== N-Butyrylisoleucine ==

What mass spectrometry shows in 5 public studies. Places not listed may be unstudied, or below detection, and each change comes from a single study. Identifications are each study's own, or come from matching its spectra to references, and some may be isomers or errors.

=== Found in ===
  feces (Homo sapiens) [3 studies]
  cecal contents (Mus musculus) [1 study]
  cecal content (Rattus norvegicus) [1 study]